Title: TG 18:2_34:1

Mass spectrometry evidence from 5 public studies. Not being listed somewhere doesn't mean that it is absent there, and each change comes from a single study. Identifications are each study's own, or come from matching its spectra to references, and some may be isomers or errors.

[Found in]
* N/TERT-1 cells (Homo sapiens): 1 study
* blood serum (Homo sapiens): 1 study
* blood plasma (Homo sapiens): 1 study
* breast cancer cell lines (Homo sapiens): 1 study
* EO771 cells (Mus musculus): 1 study

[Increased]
* EDTA blood plasma of adults; acute COVID-19 (at hospital admission) vs healthy controls: 1.6x (n=28)
* mouse EO771 breast cancer cells; palmitoleic acid (5 µM, 2 days) vs DMSO: 2.8x (n=3)